## PE O-16:0_18:2

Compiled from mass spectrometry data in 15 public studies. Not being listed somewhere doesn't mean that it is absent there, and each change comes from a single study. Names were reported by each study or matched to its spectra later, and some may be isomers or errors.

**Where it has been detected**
blood serum (Homo sapiens)	2 studies
blood serum (Mus musculus)	2 studies
blood serum (Bos taurus)	1 study
blood plasma (Homo sapiens)	1 study
LIM1215 cells (Homo sapiens)	1 study
786-O xenograft tumor (Homo sapiens with Mus musculus)	1 study
H9 embryonic stem cells (Homo sapiens)	1 study
breast cancer cell lines (Homo sapiens)	1 study
skin (Mus musculus)	1 study
colon (Mus musculus)	1 study
kidney (Mus musculus)	1 study
backfat (Sus scrofa)	1 study
liver (Sus scrofa)	1 study

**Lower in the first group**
human blood plasma | rheumatoid arthritis not responding to treatment vs healthy | 5.9× (n=10)
colon tissue of mice | pre-IBD (high-fat diet plus antibiotics) vs healthy control | 3.8× (n=6)